**Grain metabolites of a six-gene CRISPR-edited versus unedited Hassawi red rice (Oryza sativa)**

This Hassawi red rice line carries CRISPR/Cas9 knockouts of six genes. Hd2, Hd4 and Hd5 repress flowering, GS3 limits grain length, GN1a encodes a cytokinin oxidase that limits grain number, and Sd1 is a gibberellin biosynthesis gene whose loss gives semidwarf plants. The edited line flowers very early, is shorter and sets more and longer grains, and its dehusked grain was compared with unedited grain by untargeted liquid chromatography–tandem mass spectrometry.

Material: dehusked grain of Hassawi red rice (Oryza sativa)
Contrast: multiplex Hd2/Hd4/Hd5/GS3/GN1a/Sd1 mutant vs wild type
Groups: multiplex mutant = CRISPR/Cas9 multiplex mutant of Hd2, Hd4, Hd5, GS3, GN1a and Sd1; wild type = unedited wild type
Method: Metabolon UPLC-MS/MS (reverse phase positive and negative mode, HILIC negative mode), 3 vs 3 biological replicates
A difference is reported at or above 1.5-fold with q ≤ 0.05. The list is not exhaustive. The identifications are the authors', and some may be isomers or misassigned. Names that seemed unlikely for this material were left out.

Of 265 compounds compared, 42 were higher and 48 lower in “multiplex mutant” than in “wild type”.

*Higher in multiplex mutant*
Pheophytin a: 12-fold, 3/3 agree; N-p-Coumaroylserotonin: 11-fold, 3/3 agree; Carotene diol: 9.7-fold, 3/3 agree; Pheophorbide A: 8.9-fold, 3/3 agree; Tryptophan: 5-fold, 3/3 agree; Glutamine: 4.1-fold, 3/3 agree; Nicotinamide riboside: 3.1-fold, 3/3 agree; Catechin: 3-fold, 3/3 agree; Indole-3-acetic acid: 2.6-fold, 3/3 agree; LPG 18:2 (tentative): 2.5-fold, 3/3 agree; LPC 14:0: 2.5-fold, 3/3 agree; Malic acid: 2.3-fold, 3/3 agree; 2,6-Dihydroxybenzoic acid: 2.2-fold, 3/3 agree; Phosphocholine: 2.2-fold, 3/3 agree; 3-Indoleglyoxylic acid: 2.2-fold, 3/3 agree; LPE 14:0: 2.1-fold, 3/3 agree; Tryptamine: 2.1-fold, 3/3 agree; Salicylic acid: 2.1-fold, 3/3 agree; Threonine: 2.1-fold, 3/3 agree; LPS 18:2 (tentative): 2.1-fold, 3/3 agree; Feruloylquinic acid: 2-fold, 3/3 agree; Indole-3-carboxaldehyde: 1.9-fold, 3/3 agree; LPC 18:2 (tentative): 1.9-fold, 3/3 agree; Linoleic acid: 1.8-fold, 3/3 agree; LPG 16:0 (tentative): 1.8-fold, 3/3 agree; Fructoselysine: 1.7-fold, 3/3 agree; MGDG 16:0_18:2 (tentative): 1.7-fold, 3/3 agree.
PC 14:0_16:0: 1.7-fold, 3/3 agree; DGDG 16:0_18:2 (tentative): 1.7-fold, 3/3 agree; Thiamine: 1.7-fold, 3/3 agree; LPC 14:0 (tentative): 1.6-fold, 3/3 agree; DG 16:0_18:3 (tentative): 1.6-fold, 3/3 agree; Pyridoxamine: 1.6-fold, 3/3 agree; Inosine: 1.6-fold, 3/3 agree; LPC 18:2: 1.6-fold, 3/3 agree; 2,3-Dihydroxy-2-methylbutanoic acid: 1.6-fold, 3/3 agree; Deoxyadenosine: 1.6-fold, 3/3 agree; Salicylate glucoside: 1.6-fold, 3/3 agree; Glutathione: 1.6-fold, 3/3 agree; 3-Hydroxyhexadecanoic acid: 1.5-fold, 3/3 agree; LPC 16:1 (tentative): 1.5-fold, 3/3 agree; DG 16:0_18:2 (tentative): 1.5-fold, 3/3 agree.

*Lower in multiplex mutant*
N-Methylpipecolic acid: 26-fold, 2/2 agree; Spermidine: 6.7-fold, 2/2 agree; Arabitol or Xylitol: 6.4-fold, 3/3 agree; Mannitol or Sorbitol: 5.8-fold, 3/3 agree; Mannonic acid (tentative): 5.1-fold, 3/3 agree; Gluconic acid: 4.7-fold, 3/3 agree; Imidazoleacetic acid: 4.3-fold, 3/3 agree; Galactonic acid: 4-fold, 3/3 agree; 4-Amino-5-hydroxymethyl-2-methylpyrimidine: 3.7-fold, 3/3 agree; Proline: 3.2-fold, 3/3 agree; Maltitol or Lactitol or Cellobiitol or Palatinitol: 3.2-fold, 3/3 agree; Ribonic acid: 3.2-fold, 3/3 agree; alpha-Tocopherol: 3.1-fold, 3/3 agree; N-Methylproline: 3.1-fold, 3/3 agree; Stachyose: 3-fold, 2/2 agree; Alanine: 2.4-fold, 3/3 agree; Protocatechuic acid: 2.4-fold, 3/3 agree; Octadecenedioic acid: 2.4-fold, 3/3 agree.
Aconitic acid: 2.3-fold, 3/3 agree; gamma-Glu-Cys: 2.3-fold, 3/3 agree; Trigonelline: 2.3-fold, 3/3 agree; Arginine: 2.3-fold, 3/3 agree; Glutathione disulfide: 2.2-fold, 3/3 agree; Citric acid: 2.2-fold, 3/3 agree; 7-Methylguanine: 2.2-fold, 2/2 agree; N-Acetylhistidine: 2.1-fold, 2/2 agree; Serotonin: 2.1-fold, 3/3 agree; Guanidoacetic acid: 2-fold, 3/3 agree; alpha-Tocotrienol: 2-fold, 3/3 agree; Arabonic acid or Xylonic acid: 1.9-fold, 3/3 agree; Heme: 1.8-fold, 3/3 agree; Allantoin: 1.8-fold, 3/3 agree; Malonic acid: 1.8-fold, 3/3 agree; PE 18:0_18:1: 1.7-fold, 3/3 agree; PI 16:0_18:1 (tentative): 1.7-fold, 3/3 agree; gamma-Glu-Ala: 1.7-fold, 3/3 agree.
Pyroglutamic acid: 1.7-fold, 3/3 agree; Betaine: 1.7-fold, 3/3 agree; Fructose: 1.7-fold, 3/3 agree; Choline: 1.6-fold, 3/3 agree; myo-Inositol: 1.6-fold, 3/3 agree; Oxalic acid: 1.6-fold, 3/3 agree; Glyceric acid: 1.6-fold, 3/3 agree; Raffinose: 1.6-fold, 3/3 agree; Cytidine: 1.6-fold, 3/3 agree; Xanthine: 1.5-fold, 2/2 agree; Serine: 1.5-fold, 3/3 agree; Glycine: 1.5-fold, 3/3 agree.

Chlorophyll breakdown products (pheophytin a, pheophorbide a), N-p-coumaroylserotonin and a carotene diol rise about ninefold or more. Tryptophan and related indoles, including indole-3-acetic acid, also rise, as do glutamine and several lysophospholipids. N-methylpipecolic acid drops most steeply, followed by spermidine, sugar alcohols, sugar acids and proline. With six genes altered, plus tissue culture and a much shorter growth cycle, these differences cannot be assigned to any single edit.